== PA 16:0_18:1 ==

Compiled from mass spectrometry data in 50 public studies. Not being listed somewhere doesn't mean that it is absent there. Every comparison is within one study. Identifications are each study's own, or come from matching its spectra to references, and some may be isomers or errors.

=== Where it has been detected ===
  cultured cells (Candida albicans) [2 studies]
  liver (Mus musculus) [2 studies]
  heart (Mus musculus) [2 studies]
  cerebral cortex (Mus musculus) [2 studies]
  fruiting body (Auricularia heimuer) [1 study]
  taproot (Beta vulgaris) [1 study]
  brain (Bombus terrestris) [1 study]
  jejunum (Bos grunniens) [1 study]
  jejunum (Bos grunniens with Escherichia coli) [1 study]
  jejunum (Bos grunniens with Escherichia coli with Pediococcus pentosaceus) [1 study]
  root (Brassica rapa) [1 study]
  seed (Camellia weiningensis) [1 study]
  cultured cells (Candida glabrata) [1 study]
  seed (Coffea arabica) [1 study]
  CHO-K1 GS cells (Cricetulus griseus) [1 study]
  CHO-K1 cells (Cricetulus griseus) [1 study]
  CHO-S cells (Cricetulus griseus) [1 study]
  CHO DG44 cells (Cricetulus griseus) [1 study]
  CHO-DXB11 cells (Cricetulus griseus) [1 study]
  intestinal contents (Cyprinus carpio) [1 study]
  subcutaneous adipose tissue (Gallus gallus domesticus) [1 study]
  HCT116 cells (Homo sapiens) [1 study]
  HL-60 cells (Homo sapiens) [1 study]
  MDA-MB-231 cells (Homo sapiens) [1 study]
  colorectal tumor (Homo sapiens) [1 study]
  tear fluid (Homo sapiens) [1 study]
  breast milk (Homo sapiens) [1 study]
  HEK293T cells (Homo sapiens) [1 study]
  in vitro-differentiated adipocytes (Homo sapiens) [1 study]
  PANC-1 cells (Homo sapiens) [1 study]
  SW1990 cells (Homo sapiens) [1 study]
  cultured cells (Komagataella phaffii) [1 study]
  striatum (Mus musculus) [1 study]
  sperm (Mus musculus) [1 study]
  skin (Mus musculus) [1 study]
  bone marrow-derived megakaryocytes (Mus musculus) [1 study]
  megakaryocytes (Mus musculus) [1 study]
  colon contents (Mus musculus) [1 study]
  colon contents (Mus musculus with Trichinella spiralis) [1 study]
  hippocampus (Mus musculus) [1 study]
  cultured cells (Mycolicibacterium smegmatis) [1 study]
  leaf (Nicotiana tabacum) [1 study]
  grain (Oryza sativa) [1 study]
  longissimus dorsi muscle (Ovis aries) [1 study]
  cultured cells (Pseudomonas aeruginosa) [1 study]
  blood serum (Rattus norvegicus) [1 study]
  cardiomyocytes (Rattus norvegicus) [1 study]
  cultured cells (Salmonella enterica) [1 study]
  cultured cells (Streptococcus pneumoniae) [1 study]
  liver (Sus scrofa) [1 study]
  seed (Vicia faba) [1 study]
  berry (Vitis vinifera) [1 study]
  cultured cells (Yarrowia lipolytica) [1 study]

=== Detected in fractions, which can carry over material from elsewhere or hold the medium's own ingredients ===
  cultured cells, membranes (Fusobacterium nucleatum) [1 study]
  cultured cells, membranes (Fusobacterium varium) [1 study]
  brain, synaptic junctions (Mus musculus) [1 study]
  brain, crude synaptosomal fraction (Rattus norvegicus) [1 study]
  brain, synaptosomes (Rattus norvegicus) [1 study]
  brain, synaptic junctions (Rattus norvegicus) [1 study]

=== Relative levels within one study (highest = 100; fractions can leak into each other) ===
  Rattus norvegicus: fractions of brain: crude synaptosomal fraction 100, synaptic junctions 9, synaptosomes 8

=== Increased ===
  megakaryocytes differentiated in culture with thrombopoietin from bone marrow cells of C57BL/6J mice; day 3 vs day 1 of megakaryocyte differentiation: 2x (n=3)
  megakaryocytes differentiated in culture with thrombopoietin from bone marrow cells of C57BL/6J mice; day 7 vs day 1 of megakaryocyte differentiation: 2.1x (n=3)
  Candida glabrata cells incubated in DMEM; ASN2 deletion vs wild type, both 3 h in DMEM: 1.8x (n=6)
  megakaryocytes from bone marrow of C57BL/6J mice; FSG67 vs DMSO vehicle, both 7 days with thrombopoietin: 3.3x (n=3)
  megakaryocytes from bone marrow of C57BL/6J mice; Triacsin C vs DMSO vehicle, both 7 days with thrombopoietin: 2.9x (n=3)
  developing seeds of Vicia faba; 45 vs 30 days after anthesis, grain cultivar QiDou No.2: 36x (n=6)

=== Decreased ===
  human HCT116 colorectal cancer cells; ECI2 overexpression vs negative control vector: 1.7x (n=3)
  developing seeds of Vicia faba; vegetable cultivar TongCanXian No.7 vs grain cultivar QiDou No.2, both at 45 days after anthesis: 7.7x (n=6)
  human SW1990 pancreatic cancer cells; JTC801 (3.5 µM, 12 h) vs untreated: 1.8x (n=6)

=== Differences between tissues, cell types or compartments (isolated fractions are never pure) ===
  Rattus norvegicus brain; synaptosomes vs crude synaptosomal fraction (P2): 9.8x lower (n=8)